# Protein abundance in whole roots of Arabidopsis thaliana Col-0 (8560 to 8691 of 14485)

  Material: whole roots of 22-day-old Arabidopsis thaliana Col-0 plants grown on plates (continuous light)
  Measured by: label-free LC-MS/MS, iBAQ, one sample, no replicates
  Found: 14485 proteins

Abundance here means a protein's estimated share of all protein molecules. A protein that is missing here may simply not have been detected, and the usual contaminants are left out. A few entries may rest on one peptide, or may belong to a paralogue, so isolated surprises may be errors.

| Gene | Protein | Amount (ppm) |
| --- | --- | --- |
| BIO3-BIO1 | Bifunctional dethiobiotin synthetase/7,8-diamino-pelargonic acid aminotransferase, mitochondrial | 3.2 |
| At2g32910 | Uncharacterized protein At2g32910 | 3.2 |
| TOM3 | Tobamovirus multiplication protein 3 | 3.2 |
| TIFY3B | Protein TIFY 3B | 3.2 |
| At3g48440 | Zinc finger CCCH domain-containing protein 43 | 3.2 |
| At5g35560 | UDENN domain-containing protein | 3.2 |
| SOBIR1 | Leucine-rich repeat receptor-like serine/threonine/tyrosine-protein kinase SOBIR1 | 3.2 |
| GG2 | Guanine nucleotide-binding protein subunit gamma 2 | 3.2 |
| JJJ1 | DNAJ protein JJJ1 homolog | 3.2 |
| NAT12 | Nucleobase-ascorbate transporter 12 | 3.2 |
| CHIP | E3 ubiquitin-protein ligase CHIP | 3.2 |
| SRK2F | Serine/threonine-protein kinase SRK2F | 3.2 |
| At3g56290 | GATA-type transcription activator N-terminal domain-containing protein | 3.2 |
| AAP1 | Amino acid permease 1 | 3.2 |
| At3g57320 | Threonine-tRNA ligase 2 | 3.2 |
| FATB | Palmitoyl-acyl carrier protein thioesterase, chloroplastic | 3.2 |
| CYP97A3 | Protein LUTEIN DEFICIENT 5, chloroplastic | 3.2 |
| AT5G53440 |  | 3.2 |
| At4g12640 | Uncharacterized protein At4g12640 | 3.2 |
| At2g39410 | Serine aminopeptidase S33 domain-containing protein | 3.2 |
| TMK1 | Receptor protein kinase TMK1 | 3.2 |
| At4g36530 | AT4G36530 protein | 3.2 |
| At2g43540 | At2g43540 | 3.2 |
| BZIP25 | Basic leucine zipper 25 | 3.2 |
| At4g17610 | tRNA (guanosine(18)-2'-O)-methyltransferase TARBP1 | 3.2 |
| RBL20 | Rhomboid-like protein 20 | 3.2 |
| BCHB | BEACH domain-containing protein B | 3.2 |
| TOP2 | DNA topoisomerase 2 | 3.2 |
| TAR4 | Tryptophan aminotransferase-related protein 4 | 3.2 |
| At5g24100 | Inactive leucine-rich repeat receptor-like serine/threonine-protein kinase At5g24100 | 3.2 |
| AT4G40000 |  | 3.2 |
| At1g72510 | At1g72510 | 3.2 |
| At4g35240 | DNA-directed RNA polymerase subunit beta, putative (DUF630 and DUF632) | 3.2 |
| At1g19690 | At1g19690 | 3.2 |
| OHP2 | Light-harvesting complex-like protein OHP2, chloroplastic | 3.2 |
| PBL16 | Probable serine/threonine-protein kinase PBL16 | 3.2 |
| AT1G67890 |  | 3.2 |
| DIR1 | Putative lipid-transfer protein DIR1 | 3.2 |
| At1g79720 | (thale cress) hypothetical protein | 3.2 |
| APUM4 | Pumilio homolog 4 | 3.2 |
| At3g24570 | Peroxisomal membrane 22 kDa (Mpv17/PMP22) family protein | 3.2 |
| AT5G07980 |  | 3.2 |
| AHK3 | Histidine kinase 3 | 3.2 |
| At1g17640 | RRM domain-containing protein | 3.2 |
| AUG7 | AUGMIN subunit 7 | 3.2 |
| NPGR1 | Protein NPGR1 | 3.2 |
| At2g34930 | Disease resistance family protein / LRR family protein | 3.2 |
| IPSP | Metal-independent phosphoserine phosphatase | 3.2 |
| PLP7 | Patatin-like protein 7 | 3.2 |
| NET4A | Protein NETWORKED 4A | 3.2 |
| PHOX3 | Protein PHOX3 | 3.2 |
| STR7 | Rhodanese-like domain-containing protein 7 | 3.2 |
| At3g26100 | RCC1-like domain-containing protein | 3.2 |
| AT3G57220 |  | 3.2 |
| KIN5C | Kinesin-like protein KIN-5C | 3.2 |
| At1g09880 | rhamnogalacturonan endolyase | 3.2 |
| MRS2-2 | Magnesium transporter MRS2-2 | 3.2 |
| AHL5 | AT-hook motif nuclear-localized protein 5 | 3.2 |
| TFB1-1 | General transcription and DNA repair factor IIH subunit TFB1-1 | 3.1 |
| MSH2 | DNA mismatch repair protein MSH2 | 3.1 |
| AT3G62200 |  | 3.1 |
| At3g03610 | (thale cress) hypothetical protein | 3.1 |
| At5g49470 | non-specific serine/threonine protein kinase | 3.1 |
| LPAT3 | 1-acyl-sn-glycerol-3-phosphate acyltransferase 3 | 3.1 |
| At2g44660 | Dolichyl pyrophosphate Glc1Man9GlcNAc2 alpha-1,3-glucosyltransferase | 3.1 |
| WRKY7 | Probable WRKY transcription factor 7 | 3.1 |
| RPS15AB | Small ribosomal subunit protein uS8mz | 3.1 |
| CYP72A13 | Cytochrome P450 72A13 | 3.1 |
| PLP3A | Thioredoxin domain-containing protein PLP3A | 3.1 |
| DTX36 | Protein DETOXIFICATION 36 | 3.1 |
| SYT4 | Synaptotagmin-4 | 3.1 |
| At3g56720 | Pre-mRNA-splicing factor | 3.1 |
| AT5G16520 |  | 3.1 |
| At4g38640 | Choline transporter-like protein | 3.1 |
| PP2C46 | Probable protein phosphatase 2C 46 | 3.1 |
| At1g49470 | At1g49470 | 3.1 |
| At1g73170 | P-loop containing nucleoside triphosphate hydrolases superfamily protein | 3.1 |
| CYP94D2 |  | 3.1 |
| AAE2 | Isovalerate--CoA ligase AAE2 | 3.1 |
| At1g78010 | TrmE-type G domain-containing protein | 3.1 |
| CYP86A8 | Cytochrome P450 86A8 | 3.1 |
| At5g07080 | HXXXD-type acyl-transferase family protein | 3.1 |
| At4g02630 | non-specific serine/threonine protein kinase | 3.1 |
| At1g13520 | (thale cress) hypothetical protein | 3.1 |
| ELCL | Protein ELC-like | 3.1 |
| At3g62920 | (thale cress) hypothetical protein | 3.1 |
| At2g18520 | Pentatricopeptide repeat-containing protein At2g18520, mitochondrial | 3.1 |
| At5g63830 | HIT-type domain-containing protein | 3.1 |
| At3g61750 | Cytochrome b561 and DOMON domain-containing protein At3g61750 | 3.1 |
| At2g27090 | At2g27090 | 3.1 |
| JMJ25 | Lysine-specific demethylase JMJ25 | 3.1 |
| SCAMP1 | Secretory carrier-associated membrane protein 1 | 3.1 |
| At2g37890 | Mitochondrial carrier like protein | 3.1 |
| CCMFN1 | Cytochrome c biogenesis CcmF N-terminal-like mitochondrial protein 1 | 3.1 |
| TUBG2 | Tubulin gamma-2 chain | 3.1 |
| At4g14342 | Uncharacterized protein At4g14342 | 3.1 |
| ARF31 | B3 domain-containing protein At2g36080 | 3.1 |
| At2g37240 | Thioredoxin-like protein AAED1, chloroplastic | 3.1 |
| PBL3 | Probable serine/threonine-protein kinase PBL3 | 3.1 |
| PER10 | Peroxidase 10 | 3.1 |
| CID2 | Polyadenylate-binding protein-interacting protein 2 | 3.1 |
| At1g66520 | Methionyl-tRNA formyltransferase, mitochondrial | 3.1 |
| DNMT2 | tRNA (cytosine(38)-C(5))-methyltransferase 2 | 3.1 |
| LRL1 | Transcription factor LRL1 | 3.1 |
| CSLA9 | Glucomannan 4-beta-mannosyltransferase 9 | 3.1 |
| S-ACP-DES6 | Stearoyl-[acyl-carrier-protein] 9-desaturase 6, chloroplastic | 3.1 |
| At5g10810 | Enhancer of rudimentary homolog | 3.1 |
| STR15 | Rhodanese-like domain-containing protein 15, chloroplastic | 3.1 |
| SIS3 | E3 ubiquitin-protein ligase SIS3 | 3.1 |
| At4g30820 | Cyclin-dependent kinase-activating kinase assembly factor-related / CDK-activating kinase assembly factor-like protein | 3.1 |
| At3g21290 | (thale cress) hypothetical protein | 3.1 |
| At1g01770 | Propionyl-CoA carboxylase | 3.1 |
| At1g16000 | GAG1At protein | 3.1 |
| PHYL1.1 | Phytolongin Phyl1.1 | 3.1 |
| At4g12840 | GTPase Der (DUF707) | 3.1 |
| HHL1 | Protein HHL1, chloroplastic | 3.1 |
| RPS17D | Small ribosomal subunit protein eS17w | 3.1 |
| MIOX1 | Inositol oxygenase 1 | 3.1 |
| LPEAT2 | Lysophospholipid acyltransferase LPEAT2 | 3.1 |
| ACS12 | Probable aminotransferase ACS12 | 3.1 |
| At1g77020 | DNAJ heat shock N-terminal domain-containing protein | 3.1 |
| GGB | Geranylgeranyl transferase type-1 subunit beta | 3.1 |
| CYP90B1 | Steroid (22S)-hydroxylase | 3.1 |
| PHL7 | Myb family transcription factor PHL7 | 3.1 |
| GC1 | Epimerase family protein SDR39U1 homolog, chloroplastic | 3.1 |
| TPS24 | Beta-myrcene/(E)-beta-ocimene synthase 2, chloroplastic | 3.1 |
| CBSX6 | CBS domain-containing protein CBSX6 | 3.1 |
| At5g52010 | C2H2-type domain-containing protein | 3.1 |
| AT5G43680 |  | 3.1 |
| CYP37 | Peptidyl-prolyl cis-trans isomerase CYP37, chloroplastic | 3.1 |
| At1g64385 | At1g64385 | 3.1 |
| SNC1 | Protein SUPPRESSOR OF npr1-1, CONSTITUTIVE 1 | 3 |